# Metabolites across cortex, thalamus and striatum of rats with IDPN-induced tics and saline controls

Juvenile male Wistar rats received daily intraperitoneal injections of either saline or 3,3'-iminodipropionitrile (IDPN, 250 mg/kg) for seven days. IDPN is a neurotoxic nitrile that produces stereotyped head twitching and circling, and it is used as a rodent model of tic disorder. Cerebral cortex, thalamus and striatum, the regions of the cortico-striato-thalamo-cortical circuit, were then analysed by targeted reverse-phase LC-MS/MS.

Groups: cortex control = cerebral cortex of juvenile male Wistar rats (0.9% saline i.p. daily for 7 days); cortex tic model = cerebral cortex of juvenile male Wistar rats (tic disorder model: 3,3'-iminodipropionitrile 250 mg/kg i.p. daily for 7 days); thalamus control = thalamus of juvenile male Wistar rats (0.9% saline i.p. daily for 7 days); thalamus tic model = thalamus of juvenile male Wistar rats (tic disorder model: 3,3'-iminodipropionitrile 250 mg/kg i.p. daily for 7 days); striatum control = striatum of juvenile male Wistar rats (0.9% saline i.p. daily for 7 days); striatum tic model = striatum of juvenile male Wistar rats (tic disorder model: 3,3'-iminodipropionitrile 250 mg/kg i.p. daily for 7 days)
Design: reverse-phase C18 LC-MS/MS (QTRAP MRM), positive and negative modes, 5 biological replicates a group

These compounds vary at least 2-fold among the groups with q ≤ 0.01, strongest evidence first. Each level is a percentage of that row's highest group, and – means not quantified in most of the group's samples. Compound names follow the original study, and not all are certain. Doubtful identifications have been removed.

Dopamine; cortex control = 5, cortex tic model = 5, thalamus control = 5, thalamus tic model = 4, striatum control = 97, striatum tic model = 100
5-Hydroxytryptophan; cortex control = 20, cortex tic model = 18, thalamus control = 23, thalamus tic model = 19, striatum control = 89, striatum tic model = 100
6-Phosphogluconic acid; cortex control = 32, cortex tic model = 31, thalamus control = 78, thalamus tic model = 100, striatum control = 32, striatum tic model = 26
Progesterone; cortex control = 20, cortex tic model = 90, thalamus control = 27, thalamus tic model = 84, striatum control = 20, striatum tic model = 100
Deoxycorticosterone; cortex control = 21, cortex tic model = 100, thalamus control = 33, thalamus tic model = 93, striatum control = 30, striatum tic model = 94
NADH; cortex control = 35, cortex tic model = 22, thalamus control = 41, thalamus tic model = 55, striatum control = 100, striatum tic model = 53
11-Dehydrocorticosterone; cortex control = 40, cortex tic model = 100, thalamus control = 38, thalamus tic model = 81, striatum control = 35, striatum tic model = 94
Corticosterone; cortex control = 36, cortex tic model = 84, thalamus control = 47, thalamus tic model = 100, striatum control = 39, striatum tic model = 92
2-Phosphoglyceric acid; cortex control = 46, cortex tic model = 50, thalamus control = 100, thalamus tic model = 50, striatum control = 52, striatum tic model = 42
AMP; cortex control = 100, cortex tic model = 93, thalamus control = 44, thalamus tic model = 43, striatum control = 52, striatum tic model = 45
cAMP; cortex control = 100, cortex tic model = 81, thalamus control = 73, thalamus tic model = 91, striatum control = 38, striatum tic model = 48

Dopamine and 5-hydroxytryptophan peak in the striatum in both treatment groups, reflecting the region's monoaminergic innervation. Progesterone, deoxycorticosterone, 11-dehydrocorticosterone and corticosterone are higher in all three regions of IDPN-treated rats. These steroids come largely from the adrenal glands, so the rise may reflect systemic stress hormones reaching the brain, including through its blood content.